## Small molecules in feces of healthy adults (HILIC LC-MS, positive ion mode)

Stool was collected from healthy adults who served as controls in a study of functional constipation and Spirulina supplementation. Polar fecal metabolites were extracted and measured by untargeted hydrophilic-interaction LC-MS in positive ion mode, which favours amines, amino acids, nucleosides and choline-containing lipids.

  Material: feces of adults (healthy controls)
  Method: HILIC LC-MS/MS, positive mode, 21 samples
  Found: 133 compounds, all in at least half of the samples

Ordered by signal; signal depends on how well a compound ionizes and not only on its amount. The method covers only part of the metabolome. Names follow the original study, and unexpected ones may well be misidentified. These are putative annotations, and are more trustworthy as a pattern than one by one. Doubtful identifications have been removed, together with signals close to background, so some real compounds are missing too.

  2-Piperidone
  Leucine
  Choline
  Pyropheophorbide a
  Glutamic acid
  Sphingosine
  LPC 16:0
  Adenosine
  Carnitine
  Pro-Leu
  Thiamine
  Phenylalanine
  Palmitoylethanolamide
  Betaine
  N-Acetylputrescine
  Histamine
  LPC 18:0
  Adenine
  Piperine
  Val-Phe
  Protoporphyrin IX
  5'-Deoxyadenosine
  CAR 18:0
  N6,N6,N6-Trimethyllysine
  Cytosine
  ADMA
  Urocanic acid
  Creatine
  Met-Ile
  N-Acetylarginine
  Cholest-4-en-3-one
  CAR 18:1
  Stachydrine
  CAR 16:0
  Stearoyl ethanolamide
  Methionine
  Arg-Leu
  LPC 18:2
  LPC 18:1
  Riboflavin
  Pipecolic acid
  Lys-Pro
  Lys-Leu
  Phe-Pro
  PC 16:0_18:1
  Guanine
  Val-Leu
  Ile-Pro
  3-Methylhistidine
  Leu-Glu
  N6-Acetyllysine
  PC 16:0_20:4
  Histidine
  gamma-Glu-Ile
  Asn-Ala
  Thr-Val
  Arg-Pro
  Arg-Val
  Ile-Gly
  Pyridoxine
  Methionine sulfoxide
  Glycodeoxycholic acid
  4-Guanidinobutanoic acid
  Pro-Val
  Tyramine
  1-Methylnicotinamide
  Pyridoxal
  CAR 18:2
  Ile-Ala
  1-Methylxanthine
  Pro-Ala
  Tryptamine
  Palmitamide
  Lys-Ala
  Maltose
  Pro-Lys
  Ornithine
  Pro-Met
  Gln-Pro
  Coproporphyrin I
  Pro-Glu
  N-Carbamoylputrescine
  Ala-Ala
  Tryptophan
  5-Methylcytosine
  1-Methylguanine
  Val-Ala
  1-Methylhistamine
  Imidazoleacetic acid
  Leu-Gln
  Trigonelline
  Arg-Gly
  His-Thr
  Val-Tyr
  Cyclo(Gly-Pro)
  Pro-Gly
  HODE
  Phe-Ala
  Val-Pro
  Thr-Arg
  Pro-Pro
  Guanidoacetic acid
  Leu-Tyr
  Pyridoxamine
  LPE 16:1
  Aspartic acid
  Thr-Gln
  Lys-Glu
  Lys-Tyr
  N1-Methyl-2-pyridone-5-carboxamide
  LPC 16:1
  Pro-Tyr
  Trp-Val
  Lys-Phe
  PC 16:0_16:0
  Pro-Ser
  Pro-Asp
  CAR 14:0
  His-Lys
  Lys-Thr
  Gly-Lys
  Guanosine
  PC 16:0_22:6
  trans-3'-Hydroxycotinine
  SM 34:1;O2
  3-Ureidoisobutyric acid
  PE 16:0_20:4
  CAR 12:0
  Nicotinamide
  Val-Ser
  Phosphocholine
  Maltotriose
  S-Adenosylmethionine

2-Piperidone, a microbial breakdown product of lysine, ranks first, followed by leucine and choline. Many amino acids and short peptides appear, reflecting protein digestion and microbial proteolysis in the gut. Diet contributes visibly, with the chlorophyll breakdown product pyropheophorbide a and the black pepper alkaloid piperine among the more intense compounds.